## Mouse kidney lipids across age and ischaemia-reperfusion injury, negative-ion LC-MS/MS

Kidneys from young (8-week-old) and aged (12-month-old) male C57BL/6J mice were collected either without surgery or 45 days after the renal pedicle on one side was clamped for 45 minutes. Aged kidneys, unlike young ones, develop tertiary lymphoid tissues and persistent inflammation after this injury. Lipids were extracted from whole kidney and measured by reverse-phase LC-MS/MS in negative ion mode.

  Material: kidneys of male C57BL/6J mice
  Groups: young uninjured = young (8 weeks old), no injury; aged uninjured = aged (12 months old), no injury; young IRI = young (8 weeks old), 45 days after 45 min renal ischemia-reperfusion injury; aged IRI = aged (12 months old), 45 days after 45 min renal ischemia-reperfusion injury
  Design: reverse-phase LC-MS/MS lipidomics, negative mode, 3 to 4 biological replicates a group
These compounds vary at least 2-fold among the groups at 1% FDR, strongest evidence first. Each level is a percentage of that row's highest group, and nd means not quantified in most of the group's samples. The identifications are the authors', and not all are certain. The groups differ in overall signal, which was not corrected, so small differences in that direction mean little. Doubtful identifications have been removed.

molecule	young uninjured	aged uninjured	young IRI	aged IRI
HexCer 18:1;O2/18:0	9	10	48	100
PS 16:0_22:6	100	88	34	14
PI 16:0_22:6	100	90	42	16
PS 16:0_20:4	100	94	47	20
PG 16:0_18:2	100	73	34	17
PS 38:7	87	100	35	20
PG 16:0_22:6	100	94	40	16
PE 18:0_20:5	100	84	36	28
PE O-18:2/22:6	100	95	46	28
PG 16:0_18:1	100	99	45	29
PC O-18:1/22:6	90	100	40	23
SM 40:0;O2	100	82	46	22
PI 34:3	100	93	48	22
PI 38:7	94	100	50	21
PE 16:0_20:5	100	85	39	27
PE 18:2_18:2	100	73	53	29
PI 18:0_22:6	87	100	58	28
PC 18:0_22:6	100	98	63	28
PE 17:0_22:6	100	73	54	25
PE 18:1_20:4	100	95	62	31
PI 16:0_18:2	100	73	48	29
PE 17:0_20:4	100	90	59	28
Hex2Cer 42:1;O2	100	54	50	24
PS 18:1_18:2	100	94	55	31
PE O-16:1/22:4	29	32	73	100
PS 18:0_22:4	28	32	64	100
PI 16:0_20:3	100	73	50	24
Cer 18:1;O2/24:0	94	100	47	29
BMP 38:5 or PG 18:1_20:4	26	38	82	100
HexCer 18:1;O2/16:0	36	23	55	100
HexCer 18:1;O2/20:0	30	30	71	100
PE 18:0_22:4	32	32	71	100
HexCer 18:1;O2/24:1	26	27	39	100
BMP 38:6 or PG 18:2_20:4	31	41	92	100
PG 16:0_16:0	84	100	35	24
PG 16:0_16:1	83	100	33	33
PE O-18:1/22:4	42	38	78	100
PE 17:0_18:2	100	64	58	28
BMP 42:10 or PG 20:4_22:6	31	43	62	100
PC O-16:0/16:1	28	52	40	100
PI 18:0_22:4	32	35	59	100
HexCer 18:1;O2/22:0	46	41	66	100
PC O-16:1/16:0	37	39	73	100
Hex2Cer 34:1;O2	100	47	75	31
PC 18:0_22:4	44	39	75	100
Hex3Cer 34:1;O2	40	34	42	100
SM 18:1;O2/18:0	47	51	88	100
PS 18:0_18:1	35	28	41	100
HexCer 18:1;O2/23:0	50	48	66	100
PC O-16:0/16:0	47	51	46	100

Two opposing groups dominate. Most phospholipids carrying 22:6 or 20:5 chains, together with several phosphatidylglycerols, are highest in uninjured kidneys and lowest in aged injured ones. Hexosylceramides, species with a 22:4 chain and BMP/PG species (including one carrying 22:6) peak in aged injured kidneys, and young injured kidneys mostly sit in between.